# Serum metabolites of juvenile Nile tilapia on a normal control diet (LC-MS, negative ion mode)

Juvenile Nile tilapia were fed a normal control diet for 10 weeks, fasted overnight, and serum was taken from the caudal vein. Small polar molecules were extracted with methanol and water and profiled by untargeted reverse-phase liquid chromatography–mass spectrometry in negative ion mode. This diet is the reference group of a study on how a high-carbohydrate diet and a gut-derived Lactobacillus plantarum strain affect liver fat and oxidative stress in fish.

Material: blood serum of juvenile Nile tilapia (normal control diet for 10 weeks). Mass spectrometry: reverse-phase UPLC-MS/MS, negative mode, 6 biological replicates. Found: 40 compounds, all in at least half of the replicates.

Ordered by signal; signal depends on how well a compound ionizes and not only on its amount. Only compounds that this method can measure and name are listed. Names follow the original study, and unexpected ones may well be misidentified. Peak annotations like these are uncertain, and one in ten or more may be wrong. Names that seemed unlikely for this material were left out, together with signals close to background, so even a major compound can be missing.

1. Hypoxanthine
2. Hippuric acid
3. Guanine
4. Uridine
5. Pantothenic acid
6. Phenylalanine
7. Arginine
8. Aspartic acid
9. Pyroglutamic acid
10. cis-Aconitic acid
11. Uric acid
12. 3-Hydroxybutyric acid
13. Nicotinic acid
14. Hydroxyphenyllactic acid
15. Glyceric acid
16. 2-Aminoadipic acid
17. Creatine
18. Glucuronic acid
19. Citrulline
20. Arachidonic acid
21. Phenyllactic acid
22. Deoxyguanosine
23. 4-Acetamidobutanoic acid
24. Adenine
25. Capric acid
26. N-Acetylneuraminic acid
27. Ascorbic acid
28. Pseudouridine
29. Inosine
30. Stearic acid: seen in 5 of 6
31. Vaccenic acid
32. gamma-Linolenic acid
33. CDP
34. Phenylpyruvic acid
35. N-Acetylaspartic acid
36. Indolelactic acid
37. Allantoin
38. Caprylic acid
39. Adrenic acid
40. Glu-Glu

Purines dominate the top of the list: hypoxanthine leads and guanine is third, with uric acid, adenine, inosine and allantoin further down. This reflects purine breakdown, which in many fish continues past uric acid to allantoin. Signal in an untargeted survey depends on how well each compound ionizes, so the order reflects detectability as well as amount.